## Saponins and phytoecdysteroids in mature djulis (Chenopodium formosanum) seeds

Djulis is a grain chenopod cultivated in Taiwan and a close relative of quinoa. Seeds of one field-grown accession were ground whole. The polar phase of a methyl-tert-butyl-ether/methanol/water extraction was analysed by reverse-phase LC-MS in negative mode, with saponins annotated from their in-source fragments.

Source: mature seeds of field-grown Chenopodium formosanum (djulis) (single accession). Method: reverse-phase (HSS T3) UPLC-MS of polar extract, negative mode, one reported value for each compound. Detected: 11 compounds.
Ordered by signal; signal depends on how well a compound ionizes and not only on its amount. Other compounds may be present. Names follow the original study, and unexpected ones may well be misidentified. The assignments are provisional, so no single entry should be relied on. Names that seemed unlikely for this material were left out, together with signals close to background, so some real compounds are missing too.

20-Hydroxyecdysone
Oleanolic acid hexosyl-glucuronide
Oleanolic acid GlcA
Polypodine
Makisterone
Phytolaccagenic acid GlcA-Hex-Hex-Hex
Hederagenin GlcA-Pen-Hex
Hederagenin GlcA
Serjanic acid GlcA
Serjanic acid GlcA-Hex-Hex
Serjanic acid GlcA-Hex

The phytoecdysteroid 20-hydroxyecdysone gives the strongest signal here, and polypodine and makisterone are also present. The two oleanolic acid glucuronides are the leading saponins.